Title: Lipophilic metabolites in mouse blood plasma by reversed-phase LC-TOFMS, positive mode

This survey covers plasma collected from adult wild-type mice and mice carrying one frameshifted copy of Kmt2c, a histone methyltransferase gene implicated in autism spectrum disorder. Reversed-phase liquid chromatography with positive-mode time-of-flight mass spectrometry targets less polar molecules such as acylcarnitines, lysophospholipids and sterols. Both genotypes are combined here.

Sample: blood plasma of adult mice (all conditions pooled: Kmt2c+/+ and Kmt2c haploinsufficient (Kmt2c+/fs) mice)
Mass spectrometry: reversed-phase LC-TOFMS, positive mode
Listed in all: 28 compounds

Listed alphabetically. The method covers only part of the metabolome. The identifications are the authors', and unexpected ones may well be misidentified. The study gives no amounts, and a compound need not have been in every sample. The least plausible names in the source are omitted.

alpha-Tocopherol; beta-Sitosterol; Biotin; Campesterol; CAR 14:0; CAR 14:1; CAR 16:0; CAR 16:1; CAR 18:0; CAR 18:1; CAR 18:2; Cholesterol.
Desmosterol; Glycitein; Lathosterol; LPC 14:0; LPC 16:0; LPC 18:0; LPC 18:1; LPC O-16:0; LPE 16:0; Oleoyl ethanolamide; Palmitoylethanolamide; Riboflavin.
SM 18:1;O2/16:0; Sphinganine; Sphingosine; Stearoyl ethanolamide.

Long-chain acylcarnitines, the form in which fatty acids enter mitochondria, appear together with lysophosphatidylcholines and N-acylethanolamines such as palmitoylethanolamide. The plant sterols beta-sitosterol and campesterol and the soy isoflavone glycitein reflect dietary intake from standard chow, while desmosterol and lathosterol are intermediates of the animals' own cholesterol synthesis.